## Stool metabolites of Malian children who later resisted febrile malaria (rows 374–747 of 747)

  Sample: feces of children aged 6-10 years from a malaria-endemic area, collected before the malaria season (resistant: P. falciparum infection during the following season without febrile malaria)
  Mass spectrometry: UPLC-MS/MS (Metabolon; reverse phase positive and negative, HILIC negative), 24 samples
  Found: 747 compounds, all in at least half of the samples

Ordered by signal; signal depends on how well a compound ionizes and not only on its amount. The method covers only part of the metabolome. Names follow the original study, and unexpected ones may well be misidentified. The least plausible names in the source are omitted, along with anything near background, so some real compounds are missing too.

| name | detected in |
| --- | --- |
| Pro-Ala | 24/24 |
| N6-Methyllysine | 24/24 |
| Lithocholic acid sulfate | 19/24 |
| p-Cresol sulfate | 23/24 |
| Phenethylamine | 24/24 |
| Enterodiol | 16/24 |
| FA 16:3 | 23/24 |
| Mevalonic acid | 21/24 |
| Tetradecanedioic acid | 24/24 |
| 1-Methyl-5-imidazolelactic acid | 24/24 |
| Galactonic acid | 23/24 |
| Ribulose or Xylulose | 24/24 |
| 2,4,6-Trihydroxybenzoic acid | 24/24 |
| Coprostanol | 20/24 |
| LPC 18:1 | 23/24 |
| 2-Hydroxy-4-(methylthio)butanoic acid | 18/24 |
| 2',3'-Cyclic GMP | 23/24 |
| Ala-Lys | 24/24 |
| Acetylglycine | 23/24 |
| Ursocholic acid | 24/24 |
| CAR 18:0 | 24/24 |
| 7-Ketolithocholic acid | 15/24 |
| N-Acetyltaurine | 18/24 |
| 3-Hydroxyisovaleric acid | 14/24 |
| Hypaphorine | 14/24 |
| MG 18:3 | 19/24 |
| 2-Aminophenol | 24/24 |
| Leu-Gln (tentative) | 24/24 |
| Carnosine | 24/24 |
| N-Acetylhistamine | 23/24 |
| cis-Urocanic acid | 24/24 |
| 1-Pyrroline-5-carboxylic acid | 23/24 |
| Cytidine 2',3'-cyclic phosphate | 24/24 |
| Fructose | 24/24 |
| 2-Hydroxydecanoic acid | 24/24 |
| N-Acetylglutamine | 24/24 |
| 3-Amino-2-piperidone | 24/24 |
| Salicylic acid | 24/24 |
| Cadaverine | 22/24 |
| Guanidoacetic acid | 17/24 |
| 2,3-Dihydroxybutyric acid | 24/24 |
| 2-Oxoglutaric acid | 19/24 |
| Galactosylglycerol | 22/24 |
| DGMG 16:0 (tentative) | 22/24 |
| PC 16:0_16:0 | 17/24 |
| 2,6-Dihydroxybenzoic acid | 20/24 |
| Adenylyladenosine (tentative) | 23/24 |
| gamma-Glu-Lys | 23/24 |
| 5'-Methylthioadenosine | 17/24 |
| N6-Carboxymethyllysine | 24/24 |
| Desaminotyrosine | 24/24 |
| 6-Oxopiperidine-2-carboxylic acid | 22/24 |
| Dihydrothymine | 18/24 |
| gamma-Glutamyl-2-aminobutyric acid | 23/24 |
| 2-Dimethylamino-6-hydroxypurine | 22/24 |
| 4-Aminobenzoic acid | 21/24 |
| 4-Methyl-5-thiazoleethanol | 24/24 |
| Adenosine 2',3'-cyclic phosphate | 20/24 |
| MGDG 18:3_18:3 (tentative) | 21/24 |
| CAR 2:0 | 24/24 |
| SPB 16:0;O2 (tentative) | 24/24 |
| 2'-O-Methyluridine | 23/24 |
| N-Acetylvaline | 24/24 |
| 3-Hydroxybutyric acid | 15/24 |
| 4-Acetamidobutanoic acid | 19/24 |
| HexCer 18:1;O2/16:0 | 23/24 |
| N-Acetylasparagine | 24/24 |
| 3-Hydroxybenzoic acid | 20/24 |
| FAHFA 16:0/18:0;O | 20/24 |
| gamma-Glu-Ala | 24/24 |
| 2-Pyrrolidinone | 23/24 |
| AMP | 24/24 |
| SM 18:0;O2/16:0 (tentative) | 24/24 |
| 2'-Deoxymugineic acid | 24/24 |
| Citraconic acid or Glutaconic acid | 24/24 |
| 2-Aminoadipic acid | 21/24 |
| N-Formylmethionine | 24/24 |
| N6-Acetyllysine | 24/24 |
| Acisoga | 24/24 |
| Phe-Ala | 24/24 |
| LPE 18:0 (tentative) | 24/24 |
| N6-Methyladenosine | 23/24 |
| Glycodeoxycholic acid | 21/24 |
| Pro-Gly | 24/24 |
| gamma-Glu-Thr | 24/24 |
| Tyrosol | 24/24 |
| MGDG 16:0_18:2 (tentative) | 23/24 |
| Propionylglycine | 22/24 |
| Adenylylguanosine (tentative) | 23/24 |
| gamma-Glu-Gly | 21/24 |
| dTMP | 19/24 |
| 2-Keto-3-deoxygluconic acid | 15/24 |
| 3-Hydroxyhexanoic acid | 22/24 |
| DG 16:1_18:2 (tentative) | 23/24 |
| DGDG 16:0_18:3 | 23/24 |
| Campesterol | 24/24 |
| FA 14:2 (tentative) | 18/24 |
| N-Oleoylglycine | 17/24 |
| Glycerophosphoinositol (tentative) | 24/24 |
| MG 17:0 | 21/24 |
| Imidazoleacetic acid | 20/24 |
| 2'-O-Methylcytidine | 24/24 |
| Butyrylglycine | 22/24 |
| N6-Formyllysine | 22/24 |
| N-Acetylcitrulline | 24/24 |
| Taurocholenate sulfate (tentative) | 22/24 |
| Thioproline | 24/24 |
| PE 16:0_16:0 (tentative) | 19/24 |
| 1-Methylhypoxanthine | 20/24 |
| 3-Ureidoisobutyric acid | 23/24 |
| PC 16:0_18:2 | 22/24 |
| 2,8-Quinolinediol | 12/24 |
| Protoporphyrin IX | 23/24 |
| Adenylyl-(3'-5')-uridine | 23/24 |
| Nicotinamide | 24/24 |
| 4-Hydroxyphenylacetic acid | 23/24 |
| Gulonic acid (tentative) | 18/24 |
| Caffeic acid | 18/24 |
| Isohyodeoxycholic acid | 21/24 |
| LacCer 18:1;O2/16:0 | 23/24 |
| Indoleacrylic acid | 24/24 |
| Valerylphenylalanine | 23/24 |
| LPE P-18:0 (tentative) | 24/24 |
| D-Urobilin | 24/24 |
| LPE 14:0 | 24/24 |
| 5-Methylhexanoic acid | 14/24 |
| 4-Amino-5-hydroxymethyl-2-methylpyrimidine | 23/24 |
| Sitostanol | 18/24 |
| N-Acetyltryptophan | 24/24 |
| Adenylyl(3'-5')cytidine | 22/24 |
| 2-Oxoglutaramic acid (tentative) | 21/24 |
| Taurochenodeoxycholic acid | 18/24 |
| 1,7-Dimethyluric acid | 14/24 |
| Picolinic acid | 20/24 |
| Glycolithocholic acid | 16/24 |
| Cytidylyluridine (tentative) | 24/24 |
| Uridylyl-(3'-5')-guanosine | 24/24 |
| 3-(2-Hydroxyphenyl)propanoic acid | 22/24 |
| gamma-Glu-Met | 24/24 |
| 2-Acetamidobutanoic acid | 18/24 |
| Hydantoin-5-propionic acid | 22/24 |
| PC 18:0_18:2 (tentative) | 21/24 |
| Cer 34:2;O2 (tentative) | 24/24 |
| Glutamyl-meso-diaminopimelic acid | 23/24 |
| Maltotetraose | 15/24 |
| N-Propionylalanine | 24/24 |
| gamma-Glu-Phe | 24/24 |
| Cytidylylcytidine (tentative) | 23/24 |
| Methionine sulfone | 24/24 |
| LPE P-18:1 (tentative) | 23/24 |
| Bilirubin | 19/24 |
| 3-Methylhistidine | 17/24 |
| MGDG 18:2_18:2 (tentative) | 21/24 |
| dCMP | 20/24 |
| Val-Gln | 24/24 |
| Glucose 6-phosphate | 19/24 |
| PC 18:0_18:1 | 23/24 |
| 1-Methylhydantoin | 18/24 |
| Valerylglycine | 22/24 |
| Uridylyl-(3'-5')-uridine | 24/24 |
| Ketoleucine | 20/24 |
| Phosphocholine | 24/24 |
| Cytidylyl-(3'-5')-guanosine | 24/24 |
| Taurolithocholic acid 3-sulfate | 20/24 |
| 4-Hydroxybenzaldehyde | 21/24 |
| Lactose | 12/24 |
| Dihydrouracil | 13/24 |
| Aconitic acid | 23/24 |
| dAMP | 22/24 |
| 5-Acetylamino-6-amino-3-methyluracil | 14/24 |
| Ectoine | 22/24 |
| Homocitrulline | 24/24 |
| DGDG 16:0_18:2 (tentative) | 24/24 |
| 3,4-Dihydroxybutyric acid | 17/24 |
| Cer 32:1;O2 (tentative) | 23/24 |
| gamma-Glu-Ile (tentative) | 23/24 |
| CAR 18:2 (tentative) | 22/24 |
| 3-Indoleglyoxylic acid | 24/24 |
| Mannonic acid (tentative) | 19/24 |
| CAR 18:1 | 21/24 |
| 2-Hydroxyglutaric acid | 24/24 |
| Hyocholic acid or Gamma-muricholic acid | 20/24 |
| Cyclo(His-Pro) | 24/24 |
| CAR 16:0 | 22/24 |
| Propionylglutamine | 19/24 |
| gamma-Glu-Ser | 24/24 |
| 7-Ketodeoxycholic acid | 19/24 |
| N-Palmitoylglycine | 19/24 |
| Uridylylcytidine (tentative) | 24/24 |
| Allothreonine | 23/24 |
| CMPF (tentative) | 17/24 |
| Linolenoyl ethanolamide | 12/24 |
| MGDG 16:0_18:3 (tentative) | 16/24 |
| gamma-Glu-Glu | 13/24 |
| SPH 17:1;O2 | 23/24 |
| Arachidoyl ethanolamide (tentative) | 23/24 |
| LPG 18:2 (tentative) | 14/24 |
| 5-Hydroxylysine | 17/24 |
| 3-Methylglutaconic acid | 15/24 |
| Guanylylcytidine | 23/24 |
| Taurocholic acid | 16/24 |
| Biliverdin | 24/24 |
| N-Acetyl-beta-alanine | 16/24 |
| 3-Hydroxyvaleric acid | 12/24 |
| FMN | 23/24 |
| Cysteic acid | 24/24 |
| Trp-Gly | 22/24 |
| Uric acid | 21/24 |
| Mevalonolactone | 16/24 |
| 2-Aminoethylphosphonic acid | 24/24 |
| 3-Methyladipic acid | 16/24 |
| Dehydroepiandrosterone sulfate | 14/24 |
| Xanthurenic acid | 18/24 |
| Isovalerylglycine | 20/24 |
| DG 16:0_18:3 (tentative) | 18/24 |
| DGDG 18:3_18:3 | 21/24 |
| LPC 18:2 | 21/24 |
| 7-Ketocholesterol | 24/24 |
| Guanylyl-(3'-5')-adenosine (tentative) | 22/24 |
| Isoursodeoxycholic acid sulfate | 15/24 |
| Dimethylethanolamine | 22/24 |
| UMP | 23/24 |
| Cer 18:2;O2/16:0 (tentative) | 20/24 |
| N-Formylanthranilic acid | 24/24 |
| N-Acetyl-2-aminoadipic acid | 16/24 |
| Vanillin | 23/24 |
| Tetrahydrocortisone | 19/24 |
| 4-Methylcatechol sulfate | 14/24 |
| gamma-Glu-His | 24/24 |
| Pyroglutamylvaline | 23/24 |
| N6-Carbamoylthreonyladenosine | 23/24 |
| DG 18:3_18:3 (tentative) | 20/24 |
| MGDG 18:2_18:3 (tentative) | 17/24 |
| 2'-CMP or 3'-CMP | 16/24 |
| 1,1-Kestotetraose | 21/24 |
| S-Methylcysteine | 24/24 |
| gamma-Glu-Tyr | 16/24 |
| CMP | 24/24 |
| Quinolinic acid | 16/24 |
| gamma-CEHC | 21/24 |
| Dopamine | 21/24 |
| 1-Methyladenosine | 20/24 |
| 3-Methyl-2-oxovaleric acid | 15/24 |
| Guanylyl-(3'-5')-uridine | 21/24 |
| Pyroglutamylalanine (tentative) | 23/24 |
| Hydroxytrimethyllysine (tentative) | 12/24 |
| 2-Oxoarginine (tentative) | 24/24 |
| LPS 18:1 | 14/24 |
| 3-Hydroxyoctanoic acid | 20/24 |
| 4-Methylhexanoic acid | 19/24 |
| 6-Hydroxynicotinic acid | 16/24 |
| LPC 16:0 (tentative) | 14/24 |
| Digalacturonic acid | 13/24 |
| gamma-Glu-Cit (tentative) | 14/24 |
| Daidzein | 20/24 |
| 4-Hydroxybenzoic acid | 12/24 |
| 4-Ureidobutyric acid | 18/24 |
| N-Carbamoylalanine | 17/24 |
| LacCer 18:1;O2/24:1 (tentative) | 15/24 |
| Tyr-Gly | 21/24 |
| gamma-Glu-Val | 18/24 |
| LPE 18:2 (tentative) | 22/24 |
| CAR 20:1 (tentative) | 24/24 |
| gamma-Tocotrienol | 21/24 |
| 3,4-Dihydroxyphenylacetic acid | 15/24 |
| Phenylpropionylglycine | 19/24 |
| 5alpha-Pregnane-3beta,20alpha-diol monosulfate | 16/24 |
| Galactitol | 14/24 |
| delta-Tocopherol | 21/24 |
| Isobutyrylglycine | 21/24 |
| 3beta-Hydroxy-5-cholestenoic acid | 13/24 |
| PC 16:0_18:0 | 17/24 |
| 5alpha-Androstane-3beta,17alpha-diol monosulfate | 17/24 |
| Isovalerylphenylalanine | 19/24 |
| 4-Hydroxyglutamic acid | 23/24 |
| 3-Hydroxysebacic acid | 18/24 |
| Dihydrokaempferol | 19/24 |
| Taurohyodeoxycholic acid | 15/24 |
| beta-Carotene | 14/24 |
| Enterolactone sulfate | 17/24 |
| 8-Hydroxyguanine | 23/24 |
| Lotaustralin | 21/24 |
| 1,3-Propanediol | 22/24 |
| N-Acetylpyrraline | 17/24 |
| CAR 16:0;OH | 21/24 |
| Catechol sulfate | 20/24 |
| CAR 4:0;DC | 13/24 |
| 7-Methylxanthine | 12/24 |
| 3-Hydroxyhippuric acid | 17/24 |
| epsilon-(gamma-Glutamyl)lysine | 18/24 |
| Naringenin | 21/24 |
| DG 18:2_20:4 (tentative) | 17/24 |
| FAD | 18/24 |
| Agmatine | 13/24 |
| PE 16:0_18:2 | 15/24 |
| N-Succinylisoleucine | 14/24 |
| 2,4-Dihydroxyhydrocinnamic acid | 12/24 |
| Anserine | 16/24 |
| MGMG 18:2 (tentative) | 12/24 |
| SPB 16:1;O2 (tentative) | 20/24 |
| DGDG 18:2_18:2 (tentative) | 15/24 |
| PC 18:1_18:2 (tentative) | 15/24 |
| 1,3,7-Trimethyluric acid | 13/24 |
| 4-Hydroxyphenylpyruvic acid | 18/24 |
| N-Acetylglucosaminylasparagine | 24/24 |
| p-Cresol | 16/24 |
| 4-Hydroxycinnamic acid | 20/24 |
| SM 35:1;O2 | 15/24 |
| 8-Hydroxyoctanoic acid | 15/24 |
| CAR 18:3 (tentative) | 19/24 |
| Anthranilic acid | 19/24 |
| CAR 14:0 | 21/24 |
| 5-Methylcytosine | 19/24 |
| Syringic acid | 15/24 |
| N-Succinyl-phenylalanine | 12/24 |
| Saccharopine | 12/24 |
| Pregnenediol sulfate (tentative) | 12/24 |
| gamma-Glu-Gln | 16/24 |
| Indole-3-carboxylic acid | 16/24 |
| Biotin | 16/24 |
| dGMP | 19/24 |
| 3-Hydroxydodecanedioic acid (tentative) | 17/24 |
| delta-CEHC | 15/24 |
| CAR 22:0 (tentative) | 19/24 |
| N-Acetylhomocitrulline | 22/24 |
| Stigmasterol | 14/24 |
| N-Lactoyl isoleucine | 20/24 |
| 1-Ribosylimidazoleacetic acid (tentative) | 17/24 |
| Cytidylyl-(3'-5')-adenosine | 15/24 |
| CAR 12:0 | 19/24 |
| Cysteinesulfinic acid | 23/24 |
| CAR 16:1 (tentative) | 14/24 |
| Pterin | 22/24 |
| Kynurenine | 20/24 |
| Carboxymethylarginine | 14/24 |
| Soyasaponin I | 12/24 |
| 4-Acetamidobenzoic acid | 12/24 |
| 21-Hydroxypregnanolone monosulfate | 12/24 |
| CAR 17:0 (tentative) | 19/24 |
| N,N'-Diacetylchitobiose | 21/24 |
| Cyclo(Leu-Pro) | 14/24 |
| PC 14:0_16:0 | 14/24 |
| N-Acetyl-3-methylhistidine (tentative) | 14/24 |
| 2-Isopropylmalic acid | 12/24 |
| Pantetheine | 20/24 |
| Glycoursodeoxycholic acid | 13/24 |
| CAR 4:0;OH | 15/24 |
| Tryptophol | 16/24 |
| PC 18:2_18:2 | 14/24 |
| Tiglylcarnitine | 12/24 |
| Hexanoylglycine | 12/24 |
| CAR 20:0 (tentative) | 13/24 |
| Sinapic acid | 13/24 |
| Bilirubin (tentative) | 14/24 |
| N2,N6-Diacetyllysine | 17/24 |
| alpha-Tocotrienol | 13/24 |
| Palmitoleoyl ethanolamide (tentative) | 15/24 |
| Apigenin | 18/24 |
| His-Ala | 14/24 |
| Palmitoylcholine | 17/24 |
| Methylguanidine | 16/24 |
| Vanillic acid | 12/24 |
| Genistein | 13/24 |
| 7-Hydroxycholesterol | 13/24 |
| N-Acetyl-1-methylhistidine (tentative) | 15/24 |
| Cinnamic acid | 15/24 |
| 3,7-Dimethyluric acid | 12/24 |
| Hypotaurine | 16/24 |
| DGDG 18:2_18:3 (tentative) | 13/24 |
| CAR 12:1 | 14/24 |
| Dimethyl sulfone | 12/24 |
| Biocytin | 12/24 |
| 5alpha-Androstane-3beta,17beta-diol monosulfate | 12/24 |
| N-Phenylacetylphenylalanine | 13/24 |